# Metabolite changes between expansion and maturation in Dioscorea polystachya bulbils, negative-mode LC-MS

Yam bulbils enlarge during an expansion phase and then mature into dormant storage propagules. Field-grown Tiegun yam bulbils at maturation (about 175–180 days after planting) were compared with expanding bulbils (115 days) by untargeted reversed-phase LC-MS in negative ion mode.

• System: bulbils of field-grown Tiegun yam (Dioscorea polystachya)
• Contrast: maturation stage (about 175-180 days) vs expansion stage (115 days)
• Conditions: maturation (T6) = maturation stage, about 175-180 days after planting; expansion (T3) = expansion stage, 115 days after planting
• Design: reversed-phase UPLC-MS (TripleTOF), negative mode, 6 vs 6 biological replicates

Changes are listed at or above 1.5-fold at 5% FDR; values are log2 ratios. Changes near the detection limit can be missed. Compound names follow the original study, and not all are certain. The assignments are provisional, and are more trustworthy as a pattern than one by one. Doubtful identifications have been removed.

Of 22 compounds tested, 1 was higher and 11 lower in “maturation (T6)” than in “expansion (T3)”.

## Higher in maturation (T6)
DGMG 18:3: +1.0, 6/6 agree.

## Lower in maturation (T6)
Succinic acid: -2.7, 6/6 agree; Diosgenin 3-[glucosyl-(1->4)-rhamnosyl-(1->4)-glucoside]: -2.4, 6/6 agree; Met-Leu: -1.5, 6/6 agree; Asp-Leu: -1.4, 6/6 agree; 13-HODE: -1.4, 6/6 agree; Malic acid: -1.4, 6/6 agree; UDP-glucose: -1.2, 6/6 agree; FA 18:1;O3: -1.2, 6/6 agree; Thr-Ile: -1.1, 6/6 agree; Ile-Ser: -0.9, 6/6 agree; LPC 18:2: -0.6, 6/6 agree.

Many compounds are lower at maturation, including succinic and malic acid, the diosgenin glycoside, UDP-glucose and the oxidized fatty acids 13-HODE and FA 18:1;O3. The galactolipid DGMG 18:3 is higher, at 2.0x.